**Lipids of Saccharomyces cerevisiae cells grown on raffinose and galactose, negative-ion nanoflow LC-MS/MS**

Yeast cells (strain FW1511) were grown in synthetic complete medium lacking uracil, first with glucose and then moved to raffinose with added galactose at 30 °C before harvest. Lipids were extracted from bead-disrupted cells with chloroform and methanol, separated by nanoflow reverse-phase chromatography and identified by high-resolution tandem mass spectrometry in negative ion mode. Lipids are named by class and by the total carbons and double bonds of their fatty acyl chains.

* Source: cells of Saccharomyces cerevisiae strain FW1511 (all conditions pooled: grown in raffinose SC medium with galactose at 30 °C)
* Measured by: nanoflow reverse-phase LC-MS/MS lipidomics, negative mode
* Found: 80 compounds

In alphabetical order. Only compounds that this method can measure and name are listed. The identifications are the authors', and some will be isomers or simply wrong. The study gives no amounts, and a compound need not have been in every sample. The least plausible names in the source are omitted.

* CDP-DG 32:1
* CDP-DG 32:2
* CDP-DG 34:1
* CL 60:4
* CL 62:4
* CL 64:4
* CL 66:4
* CL 68:4
* DG 32:0
* DG 32:1
* DG 32:2
* DG 34:0
* DG 34:1
* DG 34:2
* DG 36:1
* DG 36:2
* LPA 16:0
* LPA 16:1
* LPA 18:0
* LPA 18:1
* LPC 16:0
* LPC 16:1
* LPC 18:0
* LPC 18:1
* LPE 16:0
* LPE 16:1
* LPE 18:0
* LPE 18:1
* LPI 16:0
* LPI 16:1
* LPI 18:0
* LPI 18:1
* LPS 16:0
* LPS 16:1
* LPS 18:1
* PA 32:0
* PA 32:1
* PA 32:2
* PA 34:1
* PA 34:2
* PA 36:1
* PA 36:2
* PC 30:1
* PC 30:2
* PC 32:0
* PC 32:1
* PC 32:2
* PC 34:1
* PC 34:2
* PC 36:1
* PC 36:2
* PE 30:1
* PE 30:2
* PE 32:1
* PE 32:2
* PE 34:1
* PE 34:2
* PE 36:1
* PE 36:2
* PE-NMe2 32:1
* PE-NMe2 32:2
* PE-NMe2 34:1
* PG 32:1
* PG 32:2
* PG 34:1
* PG 34:2
* PI 30:1
* PI 32:1
* PI 32:2
* PI 34:1
* PI 34:2
* PI 36:1
* PI 36:2
* PI 42:0
* PI 42:1
* PS 32:1
* PS 32:2
* PS 34:1
* PS 34:2
* PS 36:1

Most species have 32 to 36 acyl carbons and at most two double bonds, which fits yeast's reliance on palmitic, palmitoleic, stearic and oleic acids. Dimethyl-phosphatidylethanolamine (PE-NMe2) is an intermediate in the methylation of PE to PC. PI 42:0 and 42:1 most likely carry a very-long-chain C26 fatty acid, which yeast makes mainly for its sphingolipids.